## Polar metabolites in root exudates of field-grown ribwort plantain (Plantago lanceolata)

Ribwort plantain grown for about three months in German grassland plots was lifted from the soil, and the washed roots were placed in pure water for two hours to collect exudates. The solution was concentrated, derivatized and profiled by gas chromatography-mass spectrometry, discarding signals that were common in water-only vessels and chemical blanks.

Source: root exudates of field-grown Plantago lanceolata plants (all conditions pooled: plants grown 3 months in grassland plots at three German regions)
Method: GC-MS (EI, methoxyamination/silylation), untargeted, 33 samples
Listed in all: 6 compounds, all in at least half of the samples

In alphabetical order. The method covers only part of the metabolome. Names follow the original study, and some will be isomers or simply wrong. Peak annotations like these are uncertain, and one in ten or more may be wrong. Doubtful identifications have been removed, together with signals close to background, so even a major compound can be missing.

| compound | found in |
| --- | --- |
| beta-Alanine | 18/33 |
| Fructose | 19/33 |
| Glucose 6-phosphate | 26/33 |
| Lactic acid | 22/33 |
| Leucine | 18/33 |
| Threonine | 21/33 |

Detected compounds include sugars (fructose and the phosphorylated glucose 6-phosphate), amino acids and organic acids such as lactic acid. A phosphorylated intracellular intermediate like glucose 6-phosphate suggests that some material leaked from damaged root cells during harvest and washing.